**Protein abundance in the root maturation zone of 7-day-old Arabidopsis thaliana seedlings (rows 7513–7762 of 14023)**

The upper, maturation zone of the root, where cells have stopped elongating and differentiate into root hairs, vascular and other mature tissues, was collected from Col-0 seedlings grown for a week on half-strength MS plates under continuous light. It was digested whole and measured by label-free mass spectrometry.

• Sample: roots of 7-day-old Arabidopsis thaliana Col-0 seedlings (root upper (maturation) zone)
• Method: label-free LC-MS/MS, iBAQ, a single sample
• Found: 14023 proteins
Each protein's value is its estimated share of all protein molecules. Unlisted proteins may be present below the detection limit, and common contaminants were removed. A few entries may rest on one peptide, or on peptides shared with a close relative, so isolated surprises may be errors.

| Rank | Gene name | Description | Amount (ppm) |
| --- | --- | --- | --- |
| 7513 | GRXS2 | Monothiol glutaredoxin-S2 | 4.7 |
| 7514 | At4g36390 | CDK5RAP1-like protein | 4.7 |
| 7515 | AT5G18790 |  | 4.7 |
| 7516 | TPPB | Trehalose-phosphate phosphatase B | 4.7 |
| 7517 | At2g24690 | B3 domain-containing protein REM-like 1 | 4.7 |
| 7518 | At4g29590 | S-adenosyl-L-methionine-dependent methyltransferases superfamily protein | 4.7 |
| 7519 | SYP21 | Syntaxin-21 | 4.7 |
| 7520 | XTH23 | Probable xyloglucan endotransglucosylase/hydrolase protein 23 | 4.7 |
| 7521 | PTAC6 | PLASTID TRANSCRIPTIONALLY ACTIVE protein 6, chloroplastic | 4.7 |
| 7522 | AHB2 | Anaerobic nitrite reductase AHB2 | 4.7 |
| 7523 | PTC52 | Protochlorophyllide-dependent translocon component 52, chloroplastic | 4.7 |
| 7524 | At1g15230 | Uncharacterized protein | 4.7 |
| 7525 | At3g51120 | Zinc finger CCCH domain-containing protein 44 | 4.7 |
| 7526 | SIA2 | Sialyltransferase-like protein 2 | 4.7 |
| 7527 | ATG1A | Serine/threonine-protein kinase ATG1a | 4.7 |
| 7528 | At5g66910 | Probable disease resistance protein At5g66910 | 4.7 |
| 7529 | TON2 | Probable serine/threonine-protein phosphatase 2A regulatory subunit B'' subunit TON2 | 4.7 |
| 7530 | At1g16960 | DC-UbP/UBTD2 N-terminal domain-containing protein | 4.7 |
| 7531 | GAUT6 | Probable galacturonosyltransferase 6 | 4.7 |
| 7532 | CIPK3 | CBL-interacting serine/threonine-protein kinase 3 | 4.7 |
| 7533 | XTH22 | Xyloglucan endotransglucosylase/hydrolase protein 22 | 4.7 |
| 7534 | BZIP19 | Basic leucine zipper 19 | 4.6 |
| 7535 | At2g39725 | (thale cress) hypothetical protein | 4.6 |
| 7536 | TBL32 | Protein trichome birefringence-like 32 | 4.6 |
| 7537 | XTH15 | Xyloglucan endotransglucosylase/hydrolase protein 15 | 4.6 |
| 7538 | HAKAI | E3 ubiquitin-protein ligase HAKAI homolog | 4.6 |
| 7539 | At4g03140 | Putative alcohol dehydrogenase | 4.6 |
| 7540 | SDN1 | Small RNA degrading nuclease 1 | 4.6 |
| 7541 | BASS6 | Probable sodium/metabolite cotransporter BASS6, chloroplastic | 4.6 |
| 7542 | CLPR1 | ATP-dependent Clp protease proteolytic subunit-related protein 1, chloroplastic | 4.6 |
| 7543 | At3g47040 | Glycosyl hydrolase family protein | 4.6 |
| 7544 | At3g19920 | BTB/POZ domain protein | 4.6 |
| 7545 | At3g04560 | F7O18.3 protein | 4.6 |
| 7546 | AT4G14350 |  | 4.6 |
| 7547 | CER16 | Protein ECERIFERUM 16 | 4.6 |
| 7548 | CHR5 | Protein CHROMATIN REMODELING 5 | 4.6 |
| 7549 | IRK | Probable LRR receptor-like serine/threonine-protein kinase IRK | 4.6 |
| 7550 | PDLP3 | Plasmodesmata-located protein 3 | 4.6 |
| 7551 | NDX | Nodulin homeobox | 4.6 |
| 7552 | NUP93B | Nuclear pore complex protein NUP93B | 4.6 |
| 7553 | CYP81D11 | Cytochrome P450 81D11 | 4.6 |
| 7554 | At1g74530 | At1g74530 | 4.6 |
| 7555 | O3L6 | Protein OXIDATIVE STRESS 3 LIKE 6 | 4.6 |
| 7556 | JMJ24 | E3 ubiquitin-protein ligase JMJ24 | 4.6 |
| 7557 | CYB561C | Probable transmembrane ascorbate ferrireductase 3 | 4.6 |
| 7558 | NPF2.10 | Protein NRT1/ PTR FAMILY 2.10 | 4.6 |
| 7559 | At1g74320 | Probable choline kinase 2 | 4.6 |
| 7560 | At1g16930 | F-box/FBD/LRR-repeat protein At1g16930 | 4.6 |
| 7561 | AT4G36980 |  | 4.6 |
| 7562 | SS4 | Probable starch synthase 4, chloroplastic/amyloplastic | 4.6 |
| 7563 | At4g04180 | P-loop containing nucleoside triphosphate hydrolases superfamily protein | 4.6 |
| 7564 | At4g07390 | Mannose-P-dolichol utilization defect 1 protein homolog 2 | 4.6 |
| 7565 | TMK1 | Receptor protein kinase TMK1 | 4.6 |
| 7566 | RP1 | Pyruvate, phosphate dikinase regulatory protein 1, chloroplastic | 4.6 |
| 7567 | At1g58025 | DNA-binding bromodomain-containing protein | 4.6 |
| 7568 | BRCC36B |  | 4.6 |
| 7569 | MED14 | Mediator of RNA polymerase II transcription subunit 14 | 4.6 |
| 7570 | At5g66090 | Cell wall integrity/stress response component | 4.6 |
| 7571 | At2g29210 | Putative proline-rich protein | 4.6 |
| 7572 | PER20 | Peroxidase 20 | 4.6 |
| 7573 | ALG12 | Dol-P-Man:Man(7)GlcNAc(2)-PP-Dol alpha-1,6-mannosyltransferase | 4.5 |
| 7574 | At5g04550 | (thale cress) hypothetical protein | 4.5 |
| 7575 | At5g20550 | (thale cress) hypothetical protein | 4.5 |
| 7576 | At1g73390 | At1g73390 | 4.5 |
| 7577 | ENY | Zinc finger protein ENHYDROUS | 4.5 |
| 7578 | At1g63110 | AT1G63110 protein | 4.5 |
| 7579 | ATXR4 | Histone-lysine N-methyltransferase ATXR4 | 4.5 |
| 7580 | CAN2 | Staphylococcal-like nuclease CAN2 | 4.5 |
| 7581 | At3g18270 | Dipeptide epimerase | 4.5 |
| 7582 | FH | Frataxin, mitochondrial | 4.5 |
| 7583 | At3g11620 | Alpha/beta-Hydrolases superfamily protein | 4.5 |
| 7584 | At3g54826 | DNL-type domain-containing protein | 4.5 |
| 7585 | At5g18850 | Low-density receptor-like protein | 4.5 |
| 7586 | At5g53930 | Uncharacterized protein | 4.5 |
| 7587 | At4g31010 | CRS2-associated factor 1, mitochondrial | 4.5 |
| 7588 | TAF14 | Transcription initiation factor TFIID subunit 14 | 4.5 |
| 7589 | At1g66510 | AAR2 protein family | 4.5 |
| 7590 | At5g26740 | Organic solute transporter ostalpha protein (DUF300) | 4.5 |
| 7591 | PBL21 | Probable serine/threonine-protein kinase PBL21 | 4.5 |
| 7592 | At1g66900 | (thale cress) hypothetical protein | 4.5 |
| 7593 | At2g13440 | Glucose-inhibited division family A protein | 4.5 |
| 7594 | At1g15060 | Alpha/beta hydrolase family protein | 4.5 |
| 7595 | CCS | Copper chaperone for superoxide dismutase, chloroplastic/cytosolic | 4.5 |
| 7596 | At2g45520 | Coiled-coil protein | 4.5 |
| 7597 | ABCB14 | ABC transporter B family member 14 | 4.5 |
| 7598 | LAC12 | Laccase-12 | 4.5 |
| 7599 | PDS5E | Sister chromatid cohesion protein PDS5 homolog E | 4.5 |
| 7600 | At1g16810 | (thale cress) hypothetical protein | 4.5 |
| 7601 | ALDH3I1 | Aldehyde dehydrogenase family 3 member I1, chloroplastic | 4.5 |
| 7602 | SECA1 | Protein translocase subunit SECA1, chloroplastic | 4.5 |
| 7603 | HSP26.5 | 26.5 kDa heat shock protein, mitochondrial | 4.5 |
| 7604 | INT1 | Inositol transporter 1 | 4.5 |
| 7605 | MAP70.4 | Microtubule-associated protein 70-4 | 4.5 |
| 7606 | At5g67540 | (thale cress) hypothetical protein | 4.5 |
| 7607 | At1g23180 | ARM repeat superfamily protein | 4.5 |
| 7608 | VCC | Protein VASCULATURE COMPLEXITY AND CONNECTIVITY | 4.5 |
| 7609 | KCS20 | 3-ketoacyl-CoA synthase 20 | 4.5 |
| 7610 | At1g30570 | Probable receptor-like protein kinase At1g30570 | 4.5 |
| 7611 | At1g74160 | Uncharacterized protein At1g74160 | 4.5 |
| 7612 | At4g33945 | Armadillo repeat-containing protein 6 | 4.5 |
| 7613 | PRA1A2 | PRA1 family protein A2 | 4.5 |
| 7614 | At2g29580 | Zinc finger CCCH domain-containing protein 25 | 4.5 |
| 7615 | ATJ16 | Chaperone protein dnaJ 16 | 4.5 |
| 7616 | At5g22080 | Chaperone DnaJ-domain superfamily protein | 4.5 |
| 7617 | At1g76470 | NAD(P)-binding Rossmann-fold superfamily protein | 4.5 |
| 7618 | HVA22F | HVA22-like protein f | 4.5 |
| 7619 | PCR6 | Protein PLANT CADMIUM RESISTANCE 6 | 4.5 |
| 7620 | GSTF13 | Glutathione S-transferase F13 | 4.5 |
| 7621 | GCP3 | Gamma-tubulin complex component 3 | 4.5 |
| 7622 | At3g61210 | (thale cress) hypothetical protein | 4.5 |
| 7623 | At1g03530 | H/ACA ribonucleoprotein complex non-core subunit NAF1 | 4.5 |
| 7624 | DAR1 | Protein DA1-related 1 | 4.5 |
| 7625 | CKB3 | Casein kinase II subunit beta-3 | 4.5 |
| 7626 | At3g19630 | Radical SAM superfamily protein | 4.5 |
| 7627 | At5g49110 | Fanconi anemia group I-like protein | 4.5 |
| 7628 | SQD2 | Sulfoquinovosyl transferase SQD2 | 4.5 |
| 7629 | TAF14B | Transcription initiation factor TFIID subunit 14b | 4.4 |
| 7630 | At3g61670 | Uncharacterized protein | 4.4 |
| 7631 | RTNLB6 | Reticulon-like protein B6 | 4.4 |
| 7632 | At4g37020 | Uncharacterized protein | 4.4 |
| 7633 | At5g63930 | Probable leucine-rich repeat receptor-like protein kinase At5g63930 | 4.4 |
| 7634 | At1g19000 | (thale cress) hypothetical protein | 4.4 |
| 7635 | ETL1 | Protein CHROMATIN REMODELING 19 | 4.4 |
| 7636 | At2g15900 | Sorting nexin-13 | 4.4 |
| 7637 | HO1 | Heme oxygenase 1, chloroplastic | 4.4 |
| 7638 | DCP2 | mRNA-decapping enzyme subunit 2 | 4.4 |
| 7639 | SPX4 | SPX domain-containing protein 4 | 4.4 |
| 7640 | EML4 | Protein EMSY-LIKE 4 | 4.4 |
| 7641 | CDC48B | Cell division control protein 48 homolog B | 4.4 |
| 7642 | PME64 | Probable pectinesterase/pectinesterase inhibitor 64 | 4.4 |
| 7643 | At5g37590 | Tetratricopeptide repeat (TPR)-like superfamily protein | 4.4 |
| 7644 | At5g21950 | Alpha/beta-Hydrolases superfamily protein | 4.4 |
| 7645 | CRK6 | CDPK-related kinase 6 | 4.4 |
| 7646 | At3g12950 | Trypsin family protein | 4.4 |
| 7647 | IMP1A | Mitochondrial ATP-independent inner membrane protease subunit 1a | 4.4 |
| 7648 | At4g13710 | Probable pectate lyase 15 | 4.4 |
| 7649 | At1g67420 | Zn-dependent exopeptidases superfamily protein | 4.4 |
| 7650 | At1g64890 | Probable folate-biopterin transporter 7 | 4.4 |
| 7651 | At5g08710 | Uncharacterized protein At5g08710 | 4.4 |
| 7652 | KEA6 | K(+) efflux antiporter 6 | 4.4 |
| 7653 | BRIZ2 | BRAP2 RING ZnF UBP domain-containing protein 2 | 4.4 |
| 7654 | SUD1 | Probable E3 ubiquitin ligase SUD1 | 4.4 |
| 7655 | ABCB28 | ABC transporter B family member 28 | 4.4 |
| 7656 | At1g13360 | Uncharacterized protein | 4.4 |
| 7657 | SCC3 | Sister-chromatid cohesion protein 3 | 4.4 |
| 7658 | RUS2 | Protein root UVB sensitive 2, chloroplastic | 4.4 |
| 7659 | NEDD1 | Protein NEDD1 | 4.4 |
| 7660 | GOLS4 | Galactinol synthase 4 | 4.4 |
| 7661 | At4g17900 | Uncharacterized protein AT4g17900 | 4.4 |
| 7662 | PGM48 | Plastoglobule-localized metallopeptidase 48, chloroplastic | 4.4 |
| 7663 | FRO4 | Ferric reduction oxidase 4 | 4.4 |
| 7664 | AT4G15820 |  | 4.3 |
| 7665 | At1g02180 | Ferredoxin-like protein | 4.3 |
| 7666 | At5g05360 | At5g05360 | 4.3 |
| 7667 | At1g20540 | Transducin/WD40 repeat-like superfamily protein | 4.3 |
| 7668 | At5g22200 | Late embryogenesis abundant (LEA) hydroxyproline-rich glycoprotein family | 4.3 |
| 7669 | HMGB6 | High mobility group B protein 6 | 4.3 |
| 7670 | SAP1 | Zinc finger A20 and AN1 domain-containing stress-associated protein 1 | 4.3 |
| 7671 | At2g36300 | Protein YIP | 4.3 |
| 7672 | AT3G62860 |  | 4.3 |
| 7673 | SRPK4 |  | 4.3 |
| 7674 | At1g06790 | DNA-directed RNA polymerase subunit | 4.3 |
| 7675 | At2g43240 | CMP-sialic acid transporter 2 | 4.3 |
| 7676 | UPL4 | E3 ubiquitin-protein ligase UPL4 | 4.3 |
| 7677 | ICU11 | 2-oxoglutarate and iron-dependent oxygenase domain-containing protein ICU11 | 4.3 |
| 7678 | GGB | Geranylgeranyl transferase type-1 subunit beta | 4.3 |
| 7679 | At5g23490 | Uncharacterized protein | 4.3 |
| 7680 | At1g29700 | (thale cress) hypothetical protein | 4.3 |
| 7681 | TBL6 | Protein trichome birefringence-like 6 | 4.3 |
| 7682 | At3g55600 | At3g55600 | 4.3 |
| 7683 | LOT1 | Protein LOWER TEMPERATURE 1 | 4.3 |
| 7684 | At5g14710 | (thale cress) hypothetical protein | 4.3 |
| 7685 | At5g44170 | S-adenosyl-L-methionine-dependent methyltransferases superfamily protein | 4.3 |
| 7686 | At3g20040 | Hexokinase-4 | 4.3 |
| 7687 | At2g18910 | Hydroxyproline-rich glycoprotein family protein | 4.3 |
| 7688 | At5g01800 | Pulmonary surfactant-associated protein B | 4.3 |
| 7689 | CLC-G | Putative chloride channel-like protein CLC-g | 4.3 |
| 7690 | VAMP722 | Vesicle-associated membrane protein 722 | 4.3 |
| 7691 | RH47 | DEAD-box ATP-dependent RNA helicase 47, mitochondrial | 4.3 |
| 7692 | NET4B | Protein NETWORKED 4B | 4.3 |
| 7693 | VPS2.2 | Vacuolar protein sorting-associated protein 2 homolog 2 | 4.3 |
| 7694 | GLX2-1 | Hydroxyacylglutathione hydrolase 1, mitochondrial | 4.3 |
| 7695 | At5g09270 | (thale cress) hypothetical protein | 4.3 |
| 7696 | BHLH123 | Transcription factor bHLH123 | 4.3 |
| 7697 | At2g13840 | Polymerase/histidinol phosphatase N-terminal domain-containing protein | 4.3 |
| 7698 | PFK2 | ATP-dependent 6-phosphofructokinase 2 | 4.3 |
| 7699 | SUVR2 | Probable inactive histone-lysine N-methyltransferase SUVR2 | 4.3 |
| 7700 | At3g14172 | GPI-anchored adhesin-like protein | 4.3 |
| 7701 | At2g33000 | Ubiquitin-associated (UBA)/TS-N domain-containing protein-like protein | 4.3 |
| 7702 | TDT | Tonoplast dicarboxylate transporter | 4.3 |
| 7703 | OFUT27 | O-fucosyltransferase 27 | 4.3 |
| 7704 | MORF3 | Multiple organellar RNA editing factor 3, mitochondrial | 4.3 |
| 7705 | SUN3 | SUN domain-containing protein 3 | 4.3 |
| 7706 | GFL | 109 kDa U5 small nuclear ribonucleoprotein component GFL | 4.3 |
| 7707 | At4g01990 | Pentatricopeptide repeat-containing protein At4g01990, mitochondrial | 4.3 |
| 7708 | MLO6 | MLO-like protein 6 | 4.2 |
| 7709 | At4g01140 | At4g01140 | 4.2 |
| 7710 | MINE1 | Cell division topological specificity factor homolog, chloroplastic | 4.2 |
| 7711 | At5g48220 | indole-3-glycerol-phosphate synthase | 4.2 |
| 7712 | At4g14200 | Uncharacterized protein At4g14200 | 4.2 |
| 7713 | SPC25 | Kinetochore protein SPC25 homolog | 4.2 |
| 7714 | MYC3 | Transcription factor MYC3 | 4.2 |
| 7715 | At3g61690 | Uncharacterized protein | 4.2 |
| 7716 | At2g40020 | Nucleolar histone methyltransferase-related protein | 4.2 |
| 7717 | CYCA2-1 | Cyclin-A2-1 | 4.2 |
| 7718 | At4g31860 | Probable protein phosphatase 2C 60 | 4.2 |
| 7719 | HSFA4A | Heat stress transcription factor A-4a | 4.2 |
| 7720 | IAA16 | Auxin-responsive protein IAA16 | 4.2 |
| 7721 | PHYA | Phytochrome A | 4.2 |
| 7722 | At4g25315 | Uncharacterized protein | 4.2 |
| 7723 | At5g50760 | SAUR-like auxin-responsive protein family | 4.2 |
| 7724 | SOT1 | Cytosolic sulfotransferase 1 | 4.2 |
| 7725 | At1g78200 | Probable protein phosphatase 2C 17 | 4.2 |
| 7726 | YSL8 | Probable metal-nicotianamine transporter YSL8 | 4.2 |
| 7727 | PDLP8 | Plasmodesmata-located protein 8 | 4.2 |
| 7728 | ICR4 | Interactor of constitutive active ROPs 4 | 4.2 |
| 7729 | At1g19480 | HhH-GPD domain-containing protein | 4.2 |
| 7730 | At4g00231 | MEE50 | 4.2 |
| 7731 | At1g10410 | (thale cress) hypothetical protein | 4.2 |
| 7732 | At1g64500 | F1N19.7 | 4.2 |
| 7733 | At4g28360 | Large ribosomal subunit protein uL22c | 4.2 |
| 7734 | At2g39440 | Ribonuclease H2 subunit C-like protein | 4.2 |
| 7735 | SAP6 | Zinc finger A20 and AN1 domain-containing stress-associated protein 6 | 4.2 |
| 7736 | At3g24570 | Peroxisomal membrane 22 kDa (Mpv17/PMP22) family protein | 4.2 |
| 7737 | B3GALT3 | Probable beta-1,3-galactosyltransferase 3 | 4.2 |
| 7738 | At5g35400 | tRNA pseudouridine synthase | 4.2 |
| 7739 | ARF7 | Auxin response factor 7 | 4.2 |
| 7740 | At4g05220 | (thale cress) hypothetical protein | 4.2 |
| 7741 | VTE6 | Protein VTE6, chloroplastic | 4.2 |
| 7742 | PER53 | Peroxidase 53 | 4.2 |
| 7743 | CKA1 | Casein kinase II subunit alpha-1 | 4.2 |
| 7744 | SKIP23 | F-box protein SKIP23 | 4.2 |
| 7745 | At4g38760 | Uncharacterized protein AT4g38760 | 4.2 |
| 7746 | JMJ27 | Lysine-specific demethylase JMJ27 | 4.2 |
| 7747 | SPS3 | Probable sucrose-phosphate synthase 3 | 4.2 |
| 7748 | At1g76760 | Thioredoxin Y1, chloroplastic | 4.2 |
| 7749 | GXM2 | Glucuronoxylan 4-O-methyltransferase 2 | 4.2 |
| 7750 | At1g13520 | (thale cress) hypothetical protein | 4.2 |
| 7751 | ATRX | Protein CHROMATIN REMODELING 20 | 4.2 |
| 7752 | ZW10 | Centromere/kinetochore protein zw10 homolog | 4.2 |
| 7753 | At5g52970 | Thylakoid lumenal 15.0 kDa protein 2, chloroplastic | 4.2 |
| 7754 | At1g77700 | Pathogenesis-related thaumatin superfamily protein | 4.2 |
| 7755 | KEA3 | K(+) efflux antiporter 3, chloroplastic | 4.2 |
| 7756 | GLO3 | Peroxisomal (S)-2-hydroxyacid oxidase GLO3 | 4.2 |
| 7757 | PEP4 | Elicitor peptide 4 | 4.1 |
| 7758 | CHIP | E3 ubiquitin-protein ligase CHIP | 4.1 |
| 7759 | NAT12 | Nucleobase-ascorbate transporter 12 | 4.1 |
| 7760 | XYL2 | Putative alpha-xylosidase 2 | 4.1 |
| 7761 | GFT1 | GDP-fucose transporter 1 | 4.1 |
| 7762 | At5g24010 | Probable receptor-like protein kinase At5g24010 | 4.1 |